Title: Metabolites detected in roots of soil-grown wild-type Arabidopsis thaliana (Col-0), negative-mode LC-MS

Roots of wild-type Arabidopsis thaliana (Col-0) were harvested from soil, washed quickly in sterile water, frozen, and extracted with aqueous methanol. The extracts were analysed by untargeted reverse-phase LC-MS in negative ion mode. They served as the reference in a study of how root hair development shapes the root microbiome, including under drought.

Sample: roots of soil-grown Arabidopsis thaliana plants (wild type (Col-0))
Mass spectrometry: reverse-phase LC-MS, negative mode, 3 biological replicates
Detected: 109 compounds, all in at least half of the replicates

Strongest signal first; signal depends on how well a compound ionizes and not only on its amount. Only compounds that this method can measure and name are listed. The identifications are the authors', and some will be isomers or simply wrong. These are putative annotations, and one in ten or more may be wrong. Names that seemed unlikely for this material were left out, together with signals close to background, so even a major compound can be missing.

Rank	Compound
1	Neoglucobrassicin
2	Glucobrassicin
3	Glucoerucin
4	Glucoraphanin
5	Glucoalyssin
6	Glucoberteroin
7	Pyruvic acid
8	Citric acid
9	Biotin
10	Malic acid
11	Gluconasturtiin
12	Galactinol
13	9,12,13-TriHOME
14	Coniferin
15	Leucine
16	UDP-galactose
17	Fructose 6-phosphate
18	Phenylalanine
19	LPE 18:3
20	Mannose 6-phosphate
21	Scopoletin
22	Arabinose
23	Raffinose
24	LPC 18:2
25	Fumaric acid
26	Isocitric acid
27	FMN
28	13-OxoODE
29	Glutamine
30	Tryptophan
31	Nicotinamide
32	Raphanusamic acid
33	Succinic acid
34	Trp-Ser
35	Mannose
36	1-O-Indol-3-ylacetyl-beta-D-glucose
37	Phosphate
38	Methionine sulfoxide
39	Indole-3-acetic acid
40	S-Adenosylhomocysteine
41	Phenylpyruvic acid
42	4-Hydroxycinnamic acid
43	Gluconic acid
44	Glutamic acid
45	Phe-Phe
46	Tyr-Asp
47	4-Hydroxybenzoic acid
48	Glucose 6-phosphate
49	2-Hydroxyglutaric acid
50	Cytidine
51	AMP
52	Val-Met
53	Dihydrophaseic acid
54	Coniferyl aldehyde
55	Riboflavin
56	N-Acetylglucosamine
57	Lariciresinol
58	Histidine
59	Trehalose 6-phosphate
60	Homogentisic acid
61	Caffeic acid
62	FA 18:2
63	Glyceric acid
64	Glycerol 3-phosphate
65	Vanillic acid
66	Azelaic acid
67	Kaempferol 3-O-glucoside-7-O-rhamnoside
68	Ile-Ser
69	4-Methoxyglucobrassicin
70	LPE 16:0
71	Aspartic acid
72	Thr-Met
73	Pro-Tyr
74	Adenosine
75	Isoleucine
76	LPE 18:0
77	6-Phosphogluconic acid
78	Tyrosine
79	Palmitic acid
80	GMP
81	Fructose
82	UMP
83	Phe-Gly
84	3-Isopropylmalic acid
85	Cinnamic acid
86	Abscisic acid
87	Trp-Asp
88	Guanosine
89	Pyridoxal 5'-phosphate
90	Lauric acid
91	Glutathione disulfide
92	FA 16:1
93	LPE 18:1
94	Myristic acid
95	LPC 18:1
96	2-Hydroxypalmitic acid
97	Xanthosine
98	CMP
99	LPA 18:2
100	Sedoheptulose 7-phosphate
101	UDP
102	LPA 18:1
103	LPC 16:0
104	Inosine
105	Pantothenic acid
106	Serine
107	LPE 18:2
108	LPC 18:0
109	16-Hydroxyhexadecanoic acid

Glucosinolates, the sulfur-containing defence compounds of the mustard family, head the list. These include indole forms (neoglucobrassicin, glucobrassicin) and methionine-derived aliphatic forms (glucoerucin, glucoraphanin, glucoalyssin), and their sulfate group ionizes readily in negative mode, so ranking by signal intensity does not reflect amount. Phenylpropanoids typical of roots are also detected, including coniferin, the lignan lariciresinol and the coumarin scopoletin, alongside central metabolites such as citric, malic and pyruvic acids.